# Semi-polar metabolites in wild-type human HAP1 cells (mock-transfected clone), reversed-phase LC-MS

HAP1 is a near-haploid human cell line derived from the leukaemia line KBM-7. These wild-type cells served as a mock control in a study of NAT16, which showed, contrary to an earlier report that the human enzyme was inactive towards histidine, that NAT16 makes N-acetylhistidine by transferring an acetyl group from acetyl-CoA to histidine. The mock clone went through transposon transfection but did not carry the NAT16 construct. Metabolites were extracted from cell pellets with methanol and chloroform and separated by reversed-phase chromatography.

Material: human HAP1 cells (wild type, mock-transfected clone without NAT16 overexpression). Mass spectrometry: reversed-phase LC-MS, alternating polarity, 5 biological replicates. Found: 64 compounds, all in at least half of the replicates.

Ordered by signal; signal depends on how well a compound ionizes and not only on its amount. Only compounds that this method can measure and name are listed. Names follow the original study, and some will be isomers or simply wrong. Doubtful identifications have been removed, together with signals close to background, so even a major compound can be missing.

Rank	Metabolite
1	Phosphocholine
2	Glutathione
3	Creatine
4	Proline
5	Phosphate
6	Lactic acid
7	Arginine
8	Glutamic acid
9	N-Acetylaspartic acid
10	Cys-Gly
11	UDP-N-acetylglucosamine
12	Thiamine
13	Phosphocreatine
14	CAR 3:0
15	CAR 4:0
16	Isoleucine
17	5'-Methylthioadenosine
18	Leucine
19	UDP-galactose
20	Malic acid
21	S-Adenosylmethionine
22	Pyridoxal
23	CAR 5:0
24	Methionine
25	Glutathione disulfide
26	UDP-glucuronic acid
27	Histidine
28	N-Acetylserine
29	Deoxycarnitine
30	Aspartic acid
31	Putrescine
32	Ala-Gln
33	gamma-Glu-Ala
34	AMP
35	3-Hydroxyisovalerylcarnitine
36	CDP-choline
37	Ala-Pro
38	1-Methyladenosine
39	Succinic acid
40	N-Acetylglutamic acid
41	Dimethylarginine
42	S-Adenosylhomocysteine
43	2-Aminobutyric acid
44	Serine
45	Glycerophosphoglycerol
46	N-Acetylmethionine
47	CMP
48	Asparagine
49	Glycine
50	gamma-Glu-Cys
51	N-Acetylneuraminic acid
52	N-Acetylhistidine
53	Tyrosine
54	ADP-ribose
55	UMP
56	Citric acid
57	Fumaric acid
58	CAR 4:0;OH
59	N-Acetylalanine
60	3-Methyl-2-oxovaleric acid
61	2-Oxoglutaric acid
62	Phosphoenolpyruvic acid
63	Methionine sulfoxide
64	N6-Acetyllysine

Phosphocholine, glutathione and creatine lead the list, with short-chain acylcarnitines, S-adenosylmethionine and nucleotide sugars also present. N-Acetylhistidine is detected, at a low level, even though HAP1 cells express little NAT16.